HexCer 42:2;O2

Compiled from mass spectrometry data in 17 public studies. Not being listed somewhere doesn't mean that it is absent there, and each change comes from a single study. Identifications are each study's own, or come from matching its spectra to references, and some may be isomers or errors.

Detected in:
  blood plasma (Homo sapiens)	2 studies
  lung (Canis lupus familiaris)	1 study
  lung (Canis lupus familiaris with Toxocara canis)	1 study
  kidney marrow (Danio rerio)	1 study
  skeletal muscle (Homo sapiens)	1 study
  heart left ventricle (Homo sapiens)	1 study
  blood serum (Homo sapiens)	1 study
  breast milk (Homo sapiens)	1 study
  corpus callosum (Homo sapiens)	1 study
  embryonic fibroblasts (Mus musculus)	1 study
  cancer-associated adipocytes (Mus musculus)	1 study
  gastrocnemius muscle (Mus musculus)	1 study
  C2C12 cells (Mus musculus)	1 study
  heart (Mus musculus)	1 study
  brown adipose tissue (Mus musculus)	1 study
  trigeminal nerve (Mus musculus)	1 study
  liver (Mus musculus)	1 study